## Hentriacontane

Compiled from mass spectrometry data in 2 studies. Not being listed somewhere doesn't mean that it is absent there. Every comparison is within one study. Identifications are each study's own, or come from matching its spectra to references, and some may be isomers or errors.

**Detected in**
  pupal cuticle (Drosophila melanogaster) — 1 study

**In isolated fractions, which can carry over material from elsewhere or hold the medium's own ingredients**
  adult, cuticular hydrocarbons (Tribolium castaneum) — 1 study

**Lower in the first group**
  females vs males, both naive — cuticular hydrocarbon extracts of adult female Tribolium castaneum (Croatia 1 strain) vs cuticular hydrocarbon extracts of adult male Tribolium castaneum (Croatia 1 strain) — 2.3-fold (n=6)